Quercetin 3-O-glucuronide

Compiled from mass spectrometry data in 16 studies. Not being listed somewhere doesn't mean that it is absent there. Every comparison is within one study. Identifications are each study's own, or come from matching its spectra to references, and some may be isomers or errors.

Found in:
fruit and vegetable juice (Malus domestica with Brassica oleracea with Rubus fruticosus with Citrus aurantiifolia with Zingiber officinale); 2 studies
leaf (Vitis vinifera); 2 studies
wine (Vitis vinifera); 2 studies
leaf (Aldama arenaria); 1 study
leaf (Aldama filifolia); 1 study
leaf (Aldama robusta); 1 study
leaf (Arnica montana); 1 study
leaf (Baccharis albilanosa); 1 study
leaf (Bidens pilosa); 1 study
leaf (Calea cuneifolia); 1 study
leaf (Camellia sinensis); 1 study
leaf (Chresta exsucca); 1 study
leaf (Chuquiraga spinosa); 1 study
root (Fragaria x ananassa); 1 study
fruit (Fragaria x ananassa); 1 study
fruit (Fragaria × ananassa); 1 study
root (Peucedanum praeruptorum); 1 study
stem (Peucedanum praeruptorum); 1 study
leaf (Peucedanum praeruptorum); 1 study
flower (Peucedanum praeruptorum); 1 study
fruit (Peucedanum praeruptorum); 1 study
petal (Rosa chinensis); 1 study
bark (Salix miyabeana); 1 study
flower (Salix songarica); 1 study
cane (Vitis vinifera); 1 study

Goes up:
fruit of cultivated strawberry (Fragaria x ananassa 'Benihoppe'); white vs full red stage, FaCMT3 mutant fruit: 7.5× (n=6)

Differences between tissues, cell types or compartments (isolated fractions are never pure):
Salix songarica; flower vs leaf, both from Shihezi: 23× higher (n=3)